Primary metabolites detected by GC-TOF-MS in Arabidopsis thaliana rosette leaves

Whole rosettes of three-week-old Arabidopsis thaliana were frozen and extracted, then profiled by gas chromatography–mass spectrometry after chemical derivatization. The plants were Col-0 wild type and a double mutant lacking the plasma-membrane aquaporins PIP2;1 and PIP2;2, which help move water across cell membranes. They were either kept well watered or left unwatered for one week. Derivatization GC-MS mainly captures small polar compounds such as sugars, organic acids and amino acids.

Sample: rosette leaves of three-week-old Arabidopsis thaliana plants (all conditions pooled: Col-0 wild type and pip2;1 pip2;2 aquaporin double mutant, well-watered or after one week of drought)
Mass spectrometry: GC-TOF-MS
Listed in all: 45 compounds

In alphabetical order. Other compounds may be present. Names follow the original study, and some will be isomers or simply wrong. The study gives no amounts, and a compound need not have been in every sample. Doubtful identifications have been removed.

2-Oxoglutaric acid; Adenine; Alanine; Arabinose; Ascorbic acid; Asparagine; Aspartic acid; beta-Alanine; Citric acid; Dehydroascorbic acid dimer; Ethanolamine; Fructose; Fumaric acid; Galactinol; Glucose; Glucose 6-phosphate; Glutamic acid; Glutamine; Glyceric acid; Glycerol; Glycine; Glycolic acid.
Isoleucine; Leucine; Lysine; Malic acid; Maltose; Methionine; myo-Inositol; Ornithine; Phenylalanine; Phosphate; Proline; Putrescine; Pyroglutamic acid; Serine; Shikimic acid; Succinic acid; Sucrose; Threonic acid; Threonine; Tryptophan; Urea; Valine.
Xylose.

The compounds named here are mostly central carbon and nitrogen metabolites: most of the protein amino acids, tricarboxylic acid cycle intermediates such as citrate, 2-oxoglutarate, succinate, fumarate and malate, and sugars including sucrose, glucose, fructose and maltose. Glycolate, glycerate, glycine and serine are intermediates of photorespiration. Pyroglutamic acid can form from glutamine and glutamate during sample preparation, so not all of it need be present in the leaf.